Title: TG 14:1_16:1_18:2

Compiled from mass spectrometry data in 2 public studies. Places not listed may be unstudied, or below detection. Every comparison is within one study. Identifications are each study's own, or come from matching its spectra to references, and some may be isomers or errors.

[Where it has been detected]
• liver (Mus musculus): 1 study
• skin (Mus musculus): 1 study

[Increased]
• liver of female mice fed a high-fat, high-fructose, cholesterol-rich diet; hepatocyte PGC-1α4 overexpression vs Alb-Cre control, females on MASLD diet: 4.3-fold (n=10)
• liver of male mice fed a high-fat, high-fructose, cholesterol-rich diet; hepatocyte PGC-1α4 overexpression vs Alb-Cre control, males on MASLD diet: 2-fold (n=11)